Title: PE O-18:2_18:2

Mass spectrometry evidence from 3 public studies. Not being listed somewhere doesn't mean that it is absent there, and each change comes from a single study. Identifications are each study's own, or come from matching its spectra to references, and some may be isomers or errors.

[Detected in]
blood plasma (Homo sapiens); 1 study
heart (Mus musculus); 1 study
kidney (Mus musculus); 1 study

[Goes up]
critical vs non-critical COVID-19, in citrate blood plasma from adults: 2.1× (n=18)